Shoot polar metabolites of Lotus japonicus grown with 25 mM NaCl from germination versus no salt

Lotus japonicus Gifu plants were grown in soil for 28 days and irrigated from germination with nutrient solution containing 25 mM NaCl, the lowest dose of the study. Unsalted plants grown alongside served as the reference. Polar metabolites of whole shoots were profiled by GC-TOF-MS.

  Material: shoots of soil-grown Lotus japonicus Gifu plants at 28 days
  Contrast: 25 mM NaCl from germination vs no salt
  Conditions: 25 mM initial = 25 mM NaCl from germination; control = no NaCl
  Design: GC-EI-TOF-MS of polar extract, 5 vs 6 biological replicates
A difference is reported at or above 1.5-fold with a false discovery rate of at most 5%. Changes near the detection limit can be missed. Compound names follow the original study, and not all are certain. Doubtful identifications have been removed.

Of 57 compounds compared, 7 were higher and 8 lower in “25 mM initial” than in “control”.

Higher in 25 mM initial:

| Name | Factor |
| --- | --- |
| Proline | 5.3× |
| Oxalic acid | 3.1× |
| Pipecolic acid | 3× |
| Serine | 2.1× |
| Threonine | 1.7× |
| myo-Inositol | 1.6× |
| Dehydroascorbic acid | 1.5× |

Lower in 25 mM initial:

| Name | Factor |
| --- | --- |
| 4-Hydroxycinnamic acid | 3.4× |
| Malonic acid | 3.3× |
| Malic acid | 2.5× |
| Shikimic acid | 1.6× |
| Phosphate | 1.6× |
| Threonic acid | 1.6× |
| Succinic acid | 1.6× |
| Fumaric acid | 1.5× |

The changes are milder than at higher doses but point the same way. Proline, oxalic acid, pipecolic acid and serine rise, while 4-hydroxycinnamic, malonic and malic acids fall.